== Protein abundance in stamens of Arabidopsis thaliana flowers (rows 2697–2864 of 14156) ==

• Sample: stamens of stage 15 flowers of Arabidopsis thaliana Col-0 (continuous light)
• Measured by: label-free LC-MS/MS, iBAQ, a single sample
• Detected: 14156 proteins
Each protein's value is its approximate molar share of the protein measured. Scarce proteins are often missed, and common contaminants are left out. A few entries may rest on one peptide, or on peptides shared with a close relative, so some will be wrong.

{"Rank": 2697, "Gene name": "PAS2", "Accession": "Q8VZB2", "Protein": "Very-long-chain (3R)-3-hydroxyacyl-CoA dehydratase PASTICCINO 2", "Amount (ppm)": 53}
{"Rank": 2698, "Gene name": "MSRA1", "Accession": "Q9FKF7", "Protein": "Peptide methionine sulfoxide reductase A1", "Amount (ppm)": 53}
{"Rank": 2699, "Gene name": "CML49", "Accession": "Q8W4L0", "Protein": "Probable calcium-binding protein CML49", "Amount (ppm)": 53}
{"Rank": 2700, "Gene name": "GNA1", "Accession": "Q9LFU9", "Protein": "Glucosamine 6-phosphate N-acetyltransferase", "Amount (ppm)": 53}
{"Rank": 2701, "Gene name": "GRXC5", "Accession": "Q8GWS0", "Protein": "Glutaredoxin-C5, chloroplastic", "Amount (ppm)": 53}
{"Rank": 2702, "Gene name": "PERK1", "Accession": "Q9LV48", "Protein": "Proline-rich receptor-like protein kinase PERK1", "Amount (ppm)": 53}
{"Rank": 2703, "Gene name": "TET11", "Accession": "Q9LPR6", "Protein": "Tetraspanin-11", "Amount (ppm)": 52}
{"Rank": 2704, "Gene name": "At3g57050", "Accession": "P53780", "Protein": "Cystathionine beta-lyase, chloroplastic", "Amount (ppm)": 52}
{"Rank": 2705, "Gene name": "AT3G24200", "Accession": "AT3G24200", "Protein": "", "Amount (ppm)": 52}
{"Rank": 2706, "Gene name": "DIR1", "Accession": "Q8W453", "Protein": "Putative lipid-transfer protein DIR1", "Amount (ppm)": 52}
{"Rank": 2707, "Gene name": "ALT3", "Accession": "Q8W583", "Protein": "Acyl-acyl carrier protein thioesterase ATL3, chloroplastic", "Amount (ppm)": 52}
{"Rank": 2708, "Gene name": "DAPB2", "Accession": "Q8LB01", "Protein": "4-hydroxy-tetrahydrodipicolinate reductase 2, chloroplastic", "Amount (ppm)": 52}
{"Rank": 2709, "Gene name": "At5g03460", "Accession": "AT5G03460", "Protein": "(thale cress) hypothetical protein", "Amount (ppm)": 52}
{"Rank": 2710, "Gene name": "RIN1", "Accession": "Q9FMR9", "Protein": "RuvB-like protein 1", "Amount (ppm)": 52}
{"Rank": 2711, "Gene name": "HP30-1", "Accession": "Q9SCK3", "Protein": "Chloroplastic import inner membrane translocase subunit HP30-1", "Amount (ppm)": 52}
{"Rank": 2712, "Gene name": "RPS17", "Accession": "P16180", "Protein": "Small ribosomal subunit protein uS17c", "Amount (ppm)": 52}
{"Rank": 2713, "Gene name": "CYP51G1", "Accession": "Q9SAA9", "Protein": "Sterol 14-demethylase", "Amount (ppm)": 52}
{"Rank": 2714, "Gene name": "PYL1", "Accession": "Q8VZS8", "Protein": "Abscisic acid receptor PYL1", "Amount (ppm)": 52}
{"Rank": 2715, "Gene name": "PFK7", "Accession": "Q9C5J7", "Protein": "ATP-dependent 6-phosphofructokinase 7", "Amount (ppm)": 52}
{"Rank": 2716, "Gene name": "At4g19880", "Accession": "AT4G19880", "Protein": "Uncharacterized protein At4g19880", "Amount (ppm)": 52}
{"Rank": 2717, "Gene name": "CFIS2", "Accession": "Q8GXS3", "Protein": "Pre-mRNA cleavage factor Im 25 kDa subunit 2", "Amount (ppm)": 52}
{"Rank": 2718, "Gene name": "PAP22", "Accession": "Q8S340", "Protein": "Purple acid phosphatase 22", "Amount (ppm)": 52}
{"Rank": 2719, "Gene name": "At3g15710", "Accession": "AT3G15710", "Protein": "signal peptidase I", "Amount (ppm)": 52}
{"Rank": 2720, "Gene name": "PEX14", "Accession": "Q9FXT6", "Protein": "Peroxisomal membrane protein PEX14", "Amount (ppm)": 52}
{"Rank": 2721, "Gene name": "APL2", "Accession": "P55230", "Protein": "Glucose-1-phosphate adenylyltransferase large subunit 2, chloroplastic", "Amount (ppm)": 52}
{"Rank": 2722, "Gene name": "SPS3", "Accession": "Q8RY24", "Protein": "Probable sucrose-phosphate synthase 3", "Amount (ppm)": 52}
{"Rank": 2723, "Gene name": "At2g38000", "Accession": "AT2G38000", "Protein": "Chaperone protein dnaJ-like protein", "Amount (ppm)": 52}
{"Rank": 2724, "Gene name": "VPS32.2", "Accession": "Q9SZE4", "Protein": "Vacuolar protein sorting-associated protein 32 homolog 2", "Amount (ppm)": 52}
{"Rank": 2725, "Gene name": "U2A'", "Accession": "P43333", "Protein": "U2 small nuclear ribonucleoprotein A'", "Amount (ppm)": 52}
{"Rank": 2726, "Gene name": "U2AF35A", "Accession": "Q9S709", "Protein": "Splicing factor U2af small subunit A", "Amount (ppm)": 52}
{"Rank": 2727, "Gene name": "At1g48750", "Accession": "AT1G48750", "Protein": "(thale cress) hypothetical protein", "Amount (ppm)": 52}
{"Rank": 2728, "Gene name": "RPS9C", "Accession": "Q9FLF0", "Protein": "Small ribosomal subunit protein uS4y", "Amount (ppm)": 52}
{"Rank": 2729, "Gene name": "At2g40020", "Accession": "AT2G40020", "Protein": "Nucleolar histone methyltransferase-related protein", "Amount (ppm)": 52}
{"Rank": 2730, "Gene name": "PUMY", "Accession": "Q84K35", "Protein": "Pseudouridine-5'-phosphate glycosidase", "Amount (ppm)": 52}
{"Rank": 2731, "Gene name": "GMII", "Accession": "Q9LFR0", "Protein": "Alpha-mannosidase 2", "Amount (ppm)": 51}
{"Rank": 2732, "Gene name": "RPL10A", "Accession": "Q93VT9", "Protein": "Large ribosomal subunit protein uL16z", "Amount (ppm)": 51}
{"Rank": 2733, "Gene name": "At5g64250", "Accession": "AT5G64250", "Protein": "Uncharacterized protein", "Amount (ppm)": 51}
{"Rank": 2734, "Gene name": "OEP37", "Accession": "O80565", "Protein": "Outer envelope pore protein 37, chloroplastic", "Amount (ppm)": 51}
{"Rank": 2735, "Gene name": "TMN2", "Accession": "Q940S0", "Protein": "Transmembrane 9 superfamily member 2", "Amount (ppm)": 51}
{"Rank": 2736, "Gene name": "NUP62", "Accession": "Q8L7F7", "Protein": "Nuclear pore complex protein NUP62", "Amount (ppm)": 51}
{"Rank": 2737, "Gene name": "INVH", "Accession": "Q84JL5", "Protein": "Probable alkaline/neutral invertase A, chloroplastic", "Amount (ppm)": 51}
{"Rank": 2738, "Gene name": "UBC27", "Accession": "Q9FI61", "Protein": "Ubiquitin-conjugating enzyme E2 27", "Amount (ppm)": 51}
{"Rank": 2739, "Gene name": "At4g18465", "Accession": "F4JRJ6", "Protein": "Probable pre-mRNA-splicing factor ATP-dependent RNA helicase DEAH9", "Amount (ppm)": 51}
{"Rank": 2740, "Gene name": "At2g23090", "Accession": "O64818", "Protein": "Uncharacterized protein At2g23090", "Amount (ppm)": 51}
{"Rank": 2741, "Gene name": "LRX6", "Accession": "Q9LUI1", "Protein": "Leucine-rich repeat extensin-like protein 6", "Amount (ppm)": 51}
{"Rank": 2742, "Gene name": "GGP3", "Accession": "Q9M0A5", "Protein": "Gamma-glutamyl peptidase 3", "Amount (ppm)": 51}
{"Rank": 2743, "Gene name": "AT4G29520", "Accession": "AT4G29520", "Protein": "", "Amount (ppm)": 51}
{"Rank": 2744, "Gene name": "NET2D", "Accession": "F4IJK1", "Protein": "Protein NETWORKED 2D", "Amount (ppm)": 51}
{"Rank": 2745, "Gene name": "AT3G50590", "Accession": "AT3G50590", "Protein": "", "Amount (ppm)": 51}
{"Rank": 2746, "Gene name": "ADG2", "Accession": "P55229", "Protein": "Glucose-1-phosphate adenylyltransferase large subunit 1, chloroplastic", "Amount (ppm)": 51}
{"Rank": 2747, "Gene name": "MSSP2", "Accession": "Q8LPQ8", "Protein": "Monosaccharide-sensing protein 2", "Amount (ppm)": 51}
{"Rank": 2748, "Gene name": "At3g15980", "Accession": "Q8L828", "Protein": "Coatomer subunit beta'-3", "Amount (ppm)": 51}
{"Rank": 2749, "Gene name": "DEGP2", "Accession": "O82261", "Protein": "Protease Do-like 2, chloroplastic", "Amount (ppm)": 51}
{"Rank": 2750, "Gene name": "At5g53650", "Accession": "AT5G53650", "Protein": "Transmembrane protein", "Amount (ppm)": 51}
{"Rank": 2751, "Gene name": "NTR1", "Accession": "Q39243", "Protein": "Thioredoxin reductase 1, mitochondrial", "Amount (ppm)": 51}
{"Rank": 2752, "Gene name": "At5g01610", "Accession": "Q9M015", "Protein": "Uncharacterized protein At5g01610", "Amount (ppm)": 51}
{"Rank": 2753, "Gene name": "SNF4", "Accession": "Q944A6", "Protein": "Sucrose nonfermenting 4-like protein", "Amount (ppm)": 51}
{"Rank": 2754, "Gene name": "At5g21060", "Accession": "AT5G21060", "Protein": "Homoserine dehydrogenase", "Amount (ppm)": 51}
{"Rank": 2755, "Gene name": "PORC", "Accession": "O48741", "Protein": "Protochlorophyllide reductase C, chloroplastic", "Amount (ppm)": 51}
{"Rank": 2756, "Gene name": "FAD2", "Accession": "P46313", "Protein": "Delta(12)-fatty-acid desaturase", "Amount (ppm)": 51}
{"Rank": 2757, "Gene name": "At2g10970", "Accession": "AT2G10970", "Protein": "Expressed protein", "Amount (ppm)": 51}
{"Rank": 2758, "Gene name": "PMRT15", "Accession": "Q8GWT4", "Protein": "Protein arginine N-methyltransferase 1.5", "Amount (ppm)": 51}
{"Rank": 2759, "Gene name": "At5g23575", "Accession": "AT5G23575", "Protein": "Uncharacterized protein At5g23575", "Amount (ppm)": 51}
{"Rank": 2760, "Gene name": "KMS1", "Accession": "Q5XF36", "Protein": "Vacuole membrane protein KMS1", "Amount (ppm)": 51}
{"Rank": 2761, "Gene name": "RAD23A", "Accession": "Q84L32", "Protein": "Probable ubiquitin receptor RAD23a", "Amount (ppm)": 51}
{"Rank": 2762, "Gene name": "LRS1", "Accession": "AT3G05090", "Protein": "", "Amount (ppm)": 51}
{"Rank": 2763, "Gene name": "BRO1", "Accession": "F4HXZ1", "Protein": "Vacuolar-sorting protein BRO1", "Amount (ppm)": 51}
{"Rank": 2764, "Gene name": "At4g17260", "Accession": "AT4G17260", "Protein": "L-lactate dehydrogenase", "Amount (ppm)": 51}
{"Rank": 2765, "Gene name": "At1g30470", "Accession": "AT1G30470", "Protein": "SIT4 phosphatase-associated family protein", "Amount (ppm)": 51}
{"Rank": 2766, "Gene name": "PIMT1", "Accession": "Q42539", "Protein": "Protein-L-isoaspartate O-methyltransferase 1", "Amount (ppm)": 50}
{"Rank": 2767, "Gene name": "At4g16800", "Accession": "F4JML5", "Protein": "Probable enoyl-CoA hydratase 2, mitochondrial", "Amount (ppm)": 50}
{"Rank": 2768, "Gene name": "At5g12940", "Accession": "AT5G12940", "Protein": "Leucine-rich repeat-containing N-terminal plant-type domain-containing protein", "Amount (ppm)": 50}
{"Rank": 2769, "Gene name": "AT5G17070", "Accession": "AT5G17070", "Protein": "", "Amount (ppm)": 50}
{"Rank": 2770, "Gene name": "D2HGDH", "Accession": "O23240", "Protein": "D-2-hydroxyglutarate dehydrogenase, mitochondrial", "Amount (ppm)": 50}
{"Rank": 2771, "Gene name": "At2g44920", "Accession": "O22160", "Protein": "Thylakoid lumenal 15 kDa protein 1, chloroplastic", "Amount (ppm)": 50}
{"Rank": 2772, "Gene name": "UGT80A2", "Accession": "Q9M8Z7", "Protein": "Sterol 3-beta-glucosyltransferase UGT80A2", "Amount (ppm)": 50}
{"Rank": 2773, "Gene name": "PEX11A", "Accession": "Q9FZF1", "Protein": "Peroxisomal membrane protein 11A", "Amount (ppm)": 50}
{"Rank": 2774, "Gene name": "At3g02740", "Accession": "AT3G02740", "Protein": "Peptidase A1 domain-containing protein", "Amount (ppm)": 50}
{"Rank": 2775, "Gene name": "At1g36050", "Accession": "AT1G36050", "Protein": "Uncharacterized protein At1g36050", "Amount (ppm)": 50}
{"Rank": 2776, "Gene name": "RPN9B", "Accession": "Q8GYA6", "Protein": "26S proteasome non-ATPase regulatory subunit 13 homolog B", "Amount (ppm)": 50}
{"Rank": 2777, "Gene name": "SSL10", "Accession": "Q4V3D9", "Protein": "Protein STRICTOSIDINE SYNTHASE-LIKE 10", "Amount (ppm)": 50}
{"Rank": 2778, "Gene name": "UPF1", "Accession": "Q9FJR0", "Protein": "Regulator of nonsense transcripts 1 homolog", "Amount (ppm)": 50}
{"Rank": 2779, "Gene name": "At1g73180", "Accession": "AT1G73180", "Protein": "Eukaryotic translation initiation factor 2A", "Amount (ppm)": 50}
{"Rank": 2780, "Gene name": "At1g28350", "Accession": "F4HWL4", "Protein": "Tyrosine--tRNA ligase 2, cytoplasmic", "Amount (ppm)": 50}
{"Rank": 2781, "Gene name": "NAA10", "Accession": "Q9FKI4", "Protein": "N-terminal acetyltransferase A complex catalytic subunit NAA10", "Amount (ppm)": 50}
{"Rank": 2782, "Gene name": "ABC1K7", "Accession": "B9DGY1", "Protein": "Protein ACTIVITY OF BC1 COMPLEX KINASE 7, chloroplastic", "Amount (ppm)": 50}
{"Rank": 2783, "Gene name": "At1g67750", "Accession": "Q9FXD8", "Protein": "Probable pectate lyase 5", "Amount (ppm)": 50}
{"Rank": 2784, "Gene name": "GH3.17", "Accession": "Q9FZ87", "Protein": "Indole-3-acetic acid-amido synthetase GH3.17", "Amount (ppm)": 50}
{"Rank": 2785, "Gene name": "At1g67680", "Accession": "AT1G67680", "Protein": "Signal recognition particle subunit SRP72", "Amount (ppm)": 50}
{"Rank": 2786, "Gene name": "TIC40", "Accession": "Q9FMD5", "Protein": "Protein TIC 40, chloroplastic", "Amount (ppm)": 50}
{"Rank": 2787, "Gene name": "MIA40", "Accession": "Q8GYJ4", "Protein": "Mitochondrial intermembrane space import and assembly protein 40 homolog", "Amount (ppm)": 50}
{"Rank": 2788, "Gene name": "rps11", "Accession": "P56802", "Protein": "Small ribosomal subunit protein uS11c", "Amount (ppm)": 50}
{"Rank": 2789, "Gene name": "At1g77880", "Accession": "Q9SH13", "Protein": "Putative F-box protein At1g77880", "Amount (ppm)": 50}
{"Rank": 2790, "Gene name": "HAG2", "Accession": "Q9FJT8", "Protein": "Histone acetyltransferase type B catalytic subunit", "Amount (ppm)": 50}
{"Rank": 2791, "Gene name": "SBT4.12", "Accession": "Q8L7D2", "Protein": "Subtilisin-like protease SBT4.12", "Amount (ppm)": 50}
{"Rank": 2792, "Gene name": "AGO1", "Accession": "O04379", "Protein": "Protein argonaute 1", "Amount (ppm)": 50}
{"Rank": 2793, "Gene name": "At5g27450", "Accession": "P46086", "Protein": "Mevalonate kinase", "Amount (ppm)": 50}
{"Rank": 2794, "Gene name": "ATJ2", "Accession": "P42825", "Protein": "Chaperone protein dnaJ 2", "Amount (ppm)": 50}
{"Rank": 2795, "Gene name": "TOL2", "Accession": "Q9LNC6", "Protein": "TOM1-like protein 2", "Amount (ppm)": 50}
{"Rank": 2796, "Gene name": "At2g38710", "Accession": "Q9ZVJ2", "Protein": "Uncharacterized protein At2g38710", "Amount (ppm)": 49}
{"Rank": 2797, "Gene name": "ALY3", "Accession": "Q94EH8", "Protein": "THO complex subunit 4C", "Amount (ppm)": 49}
{"Rank": 2798, "Gene name": "At1g18720", "Accession": "AT1G18720", "Protein": "At1g18720/F6A14_17", "Amount (ppm)": 49}
{"Rank": 2799, "Gene name": "At3g52610", "Accession": "AT3G52610", "Protein": "GATA zinc finger protein", "Amount (ppm)": 49}
{"Rank": 2800, "Gene name": "ATJ15", "Accession": "Q9ZSY2", "Protein": "Chaperone protein dnaJ 15", "Amount (ppm)": 49}
{"Rank": 2801, "Gene name": "At5g58090", "Accession": "Q93Z08", "Protein": "Glucan endo-1,3-beta-glucosidase 6", "Amount (ppm)": 49}
{"Rank": 2802, "Gene name": "At4g12590", "Accession": "AT4G12590", "Protein": "ER membrane protein complex subunit 3", "Amount (ppm)": 49}
{"Rank": 2803, "Gene name": "CIA1", "Accession": "O80990", "Protein": "Protein CIA1", "Amount (ppm)": 49}
{"Rank": 2804, "Gene name": "NAP1;3", "Accession": "Q94K07", "Protein": "Nucleosome assembly protein 1;3", "Amount (ppm)": 49}
{"Rank": 2805, "Gene name": "TIM10", "Accession": "Q9ZW33", "Protein": "Mitochondrial import inner membrane translocase subunit TIM10", "Amount (ppm)": 49}
{"Rank": 2806, "Gene name": "CBSX2", "Accession": "Q9C5D0", "Protein": "CBS domain-containing protein CBSX2, chloroplastic", "Amount (ppm)": 49}
{"Rank": 2807, "Gene name": "At1g74260", "Accession": "Q9M8D3", "Protein": "Probable phosphoribosylformylglycinamidine synthase, chloroplastic/mitochondrial", "Amount (ppm)": 49}
{"Rank": 2808, "Gene name": "AT2G30000", "Accession": "AT2G30000", "Protein": "", "Amount (ppm)": 49}
{"Rank": 2809, "Gene name": "ZDS1", "Accession": "Q38893", "Protein": "Zeta-carotene desaturase, chloroplastic/chromoplastic", "Amount (ppm)": 49}
{"Rank": 2810, "Gene name": "At4g20150", "Accession": "AT4G20150", "Protein": "Excitatory amino acid transporter", "Amount (ppm)": 49}
{"Rank": 2811, "Gene name": "At1g75790", "Accession": "AT1G75790", "Protein": "Sks18", "Amount (ppm)": 49}
{"Rank": 2812, "Gene name": "GAE3", "Accession": "O81312", "Protein": "UDP-glucuronate 4-epimerase 3", "Amount (ppm)": 49}
{"Rank": 2813, "Gene name": "FUC95A", "Accession": "Q8L7W8", "Protein": "Alpha-L-fucosidase 2", "Amount (ppm)": 49}
{"Rank": 2814, "Gene name": "At5g14150", "Accession": "AT5G14150", "Protein": "DUF642 domain-containing protein", "Amount (ppm)": 49}
{"Rank": 2815, "Gene name": "RABG3E", "Accession": "Q9XI98", "Protein": "Ras-related protein RABG3e", "Amount (ppm)": 49}
{"Rank": 2816, "Gene name": "At2g23820", "Accession": "AT2G23820", "Protein": "5'-deoxynucleotidase", "Amount (ppm)": 49}
{"Rank": 2817, "Gene name": "AOC2", "Accession": "Q9LS02", "Protein": "Allene oxide cyclase 2, chloroplastic", "Amount (ppm)": 49}
{"Rank": 2818, "Gene name": "PDPK1", "Accession": "Q9XF67", "Protein": "3-phosphoinositide-dependent protein kinase 1", "Amount (ppm)": 49}
{"Rank": 2819, "Gene name": "SBP2", "Accession": "Q93WN0", "Protein": "Selenium-binding protein 2", "Amount (ppm)": 49}
{"Rank": 2820, "Gene name": "AT5G08580", "Accession": "AT5G08580", "Protein": "", "Amount (ppm)": 49}
{"Rank": 2821, "Gene name": "VCL1", "Accession": "Q93VQ0", "Protein": "Protein VACUOLELESS1", "Amount (ppm)": 49}
{"Rank": 2822, "Gene name": "At3g55180", "Accession": "AT3G55180", "Protein": "Serine aminopeptidase S33 domain-containing protein", "Amount (ppm)": 49}
{"Rank": 2823, "Gene name": "At5g14540", "Accession": "AT5G14540", "Protein": "AT5G14540 protein", "Amount (ppm)": 49}
{"Rank": 2824, "Gene name": "At1g27530", "Accession": "Q9SXC8", "Protein": "Ubiquitin-fold modifier-conjugating enzyme 1", "Amount (ppm)": 49}
{"Rank": 2825, "Gene name": "MYH", "Accession": "F4JRF4", "Protein": "Adenine DNA glycosylase", "Amount (ppm)": 48}
{"Rank": 2826, "Gene name": "At1g77540", "Accession": "Q9CAQ2", "Protein": "Acetyltransferase At1g77540", "Amount (ppm)": 48}
{"Rank": 2827, "Gene name": "RNS3", "Accession": "P42815", "Protein": "Ribonuclease 3", "Amount (ppm)": 48}
{"Rank": 2828, "Gene name": "AT3G08600", "Accession": "AT3G08600", "Protein": "", "Amount (ppm)": 48}
{"Rank": 2829, "Gene name": "GULLO3", "Accession": "Q9LYD8", "Protein": "L-gulonolactone oxidase 3", "Amount (ppm)": 48}
{"Rank": 2830, "Gene name": "At1g78830", "Accession": "Q9ZVA2", "Protein": "EP1-like glycoprotein 2", "Amount (ppm)": 48}
{"Rank": 2831, "Gene name": "AT1G64370", "Accession": "AT1G64370", "Protein": "", "Amount (ppm)": 48}
{"Rank": 2832, "Gene name": "CSP1", "Accession": "O65639", "Protein": "Cold shock protein 1", "Amount (ppm)": 48}
{"Rank": 2833, "Gene name": "IMDH1", "Accession": "Q9FMT1", "Protein": "3-isopropylmalate dehydrogenase 1, chloroplastic", "Amount (ppm)": 48}
{"Rank": 2834, "Gene name": "P4H10", "Accession": "F4JZ24", "Protein": "Probable prolyl 4-hydroxylase 10", "Amount (ppm)": 48}
{"Rank": 2835, "Gene name": "B''GAMMA", "Accession": "Q8VZQ4", "Protein": "Probable serine/threonine protein phosphatase 2A regulatory subunit B''gamma", "Amount (ppm)": 48}
{"Rank": 2836, "Gene name": "PER53", "Accession": "Q42578", "Protein": "Peroxidase 53", "Amount (ppm)": 48}
{"Rank": 2837, "Gene name": "PEX11D", "Accession": "O80845", "Protein": "Peroxisomal membrane protein 11D", "Amount (ppm)": 48}
{"Rank": 2838, "Gene name": "AT4G23820", "Accession": "AT4G23820", "Protein": "", "Amount (ppm)": 48}
{"Rank": 2839, "Gene name": "ASE2", "Accession": "Q9STG9", "Protein": "Amidophosphoribosyltransferase 2, chloroplastic", "Amount (ppm)": 48}
{"Rank": 2840, "Gene name": "CHX15", "Accession": "Q9SIT5", "Protein": "Cation/H(+) antiporter 15", "Amount (ppm)": 48}
{"Rank": 2841, "Gene name": "TIM23-2", "Accession": "Q38820", "Protein": "Mitochondrial import inner membrane translocase subunit TIM23-2", "Amount (ppm)": 48}
{"Rank": 2842, "Gene name": "CSY3", "Accession": "Q9SJH7", "Protein": "Citrate synthase 3, peroxisomal", "Amount (ppm)": 48}
{"Rank": 2843, "Gene name": "At4g34150", "Accession": "AT4G34150", "Protein": "At4g34150", "Amount (ppm)": 48}
{"Rank": 2844, "Gene name": "SCRL19", "Accession": "P82638", "Protein": "Defensin-like protein 241", "Amount (ppm)": 48}
{"Rank": 2845, "Gene name": "LARP6C", "Accession": "Q9LHL3", "Protein": "La-related protein 6C", "Amount (ppm)": 48}
{"Rank": 2846, "Gene name": "HPAT1", "Accession": "Q8W4E6", "Protein": "Hydroxyproline O-arabinosyltransferase 1", "Amount (ppm)": 48}
{"Rank": 2847, "Gene name": "PRS3", "Accession": "Q93Z66", "Protein": "Ribose-phosphate pyrophosphokinase 3, chloroplastic", "Amount (ppm)": 48}
{"Rank": 2848, "Gene name": "PPD1", "Accession": "O23403", "Protein": "PsbP domain-containing protein 1, chloroplastic", "Amount (ppm)": 48}
{"Rank": 2849, "Gene name": "BGLU42", "Accession": "Q9FIW4", "Protein": "Beta-glucosidase 42", "Amount (ppm)": 48}
{"Rank": 2850, "Gene name": "URH1", "Accession": "Q9SJM7", "Protein": "Uridine nucleosidase 1", "Amount (ppm)": 48}
{"Rank": 2851, "Gene name": "AIG2C", "Accession": "Q9MBH1", "Protein": "Protein AIG2 C", "Amount (ppm)": 48}
{"Rank": 2852, "Gene name": "At1g19880", "Accession": "AT1G19880", "Protein": "Regulator of chromosome condensation (RCC1) family protein", "Amount (ppm)": 48}
{"Rank": 2853, "Gene name": "GLC", "Accession": "O80816", "Protein": "Acyltransferase GLAUCE", "Amount (ppm)": 48}
{"Rank": 2854, "Gene name": "RE", "Accession": "B9DFK5", "Protein": "Protein RETICULATA, chloroplastic", "Amount (ppm)": 48}
{"Rank": 2855, "Gene name": "PRP8A", "Accession": "Q9SSD2", "Protein": "Pre-mRNA-processing-splicing factor 8A", "Amount (ppm)": 48}
{"Rank": 2856, "Gene name": "BCAT5", "Accession": "Q9FYA6", "Protein": "Branched-chain-amino-acid aminotransferase 5, chloroplastic", "Amount (ppm)": 48}
{"Rank": 2857, "Gene name": "VPS11", "Accession": "Q9SJ40", "Protein": "Vacuolar protein-sorting-associated protein 11 homolog", "Amount (ppm)": 48}
{"Rank": 2858, "Gene name": "FPGS1", "Accession": "F4K2A1", "Protein": "Folylpolyglutamate synthase", "Amount (ppm)": 48}
{"Rank": 2859, "Gene name": "PDCB2", "Accession": "Q9SD84", "Protein": "PLASMODESMATA CALLOSE-BINDING PROTEIN 2", "Amount (ppm)": 48}
{"Rank": 2860, "Gene name": "RPL11", "Accession": "Q9MAP3", "Protein": "Large ribosomal subunit protein uL11c", "Amount (ppm)": 47}
{"Rank": 2861, "Gene name": "PAP4", "Accession": "Q9LU85", "Protein": "Probable plastid-lipid-associated protein 4, chloroplastic", "Amount (ppm)": 47}
{"Rank": 2862, "Gene name": "At1g55090", "Accession": "Q9C723", "Protein": "Glutamine-dependent NAD(+) synthetase", "Amount (ppm)": 47}
{"Rank": 2863, "Gene name": "DRT101", "Accession": "P57750", "Protein": "Phosphoacetylglucosamine mutase", "Amount (ppm)": 47}
{"Rank": 2864, "Gene name": "At1g05270", "Accession": "AT1G05270", "Protein": "(thale cress) hypothetical protein", "Amount (ppm)": 47}